**Metabolites in placenta versus pericarp of ripe yellow Capsicum annuum fruits**

The placenta, the spongy tissue inside the pepper fruit that bears the seeds, and the fruit wall (pericarp) were dissected from fruits at full ripeness, when the peel had turned yellow. Tissues were freeze-dried, extracted in aqueous methanol–acetonitrile and profiled by untargeted reverse-phase LC-MS. The placenta is where peppers make capsaicinoids, the amide alkaloids responsible for pungency.

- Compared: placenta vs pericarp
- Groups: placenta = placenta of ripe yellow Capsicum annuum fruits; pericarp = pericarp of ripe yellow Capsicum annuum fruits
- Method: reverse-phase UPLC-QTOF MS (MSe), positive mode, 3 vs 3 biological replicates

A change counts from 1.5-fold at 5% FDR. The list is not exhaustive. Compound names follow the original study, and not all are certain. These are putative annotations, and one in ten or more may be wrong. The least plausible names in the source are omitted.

Of 31 compounds compared, 14 were higher and 4 lower in “placenta” than in “pericarp”.

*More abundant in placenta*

| name | fold change | q |
| --- | --- | --- |
| Homodihydrocapsaicin | 8.8x | 0.003 |
| Biotin | 7x | 0.02 |
| Capsaicin glucoside | 5.3x | 0.03 |
| Nordihydrocapsaicin | 3.8x | 0.003 |
| Dihydrocapsaicin | 3.4x | 0.005 |
| LPC 18:3 | 3.4x | 0.005 |
| DG 16:0_18:3 | 3.4x | 0.03 |
| Phe-Ile | 2.6x | 0.003 |
| Abscisic acid | 2.6x | 0.05 |
| 9,10,13-TriHOME | 2.5x | 0.02 |
| Pipecolic acid | 2.2x | 0.003 |
| Thr-Trp | 2.1x | 0.05 |
| LPE 18:3 | 1.8x | 0.03 |
| Phenylalanine | 1.6x | 0.02 |

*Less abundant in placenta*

| metabolite | fold change | q |
| --- | --- | --- |
| Astragalin | 51x | 0.003 |
| Apigenin | 8.9x | 0.0002 |
| MG 18:3 | 8.4x | 0.0005 |
| MGDG 18:3_18:3 | 2.1x | 0.004 |

Capsaicinoids lead the placenta side: homodihydrocapsaicin, capsaicin glucoside, nordihydrocapsaicin and dihydrocapsaicin are all higher, in line with the placenta being their site of synthesis. The pericarp instead holds more of the flavonoids astragalin and apigenin and of the linolenic-acid lipids MG 18:3 and MGDG 18:3_18:3. Identifications are putative library matches.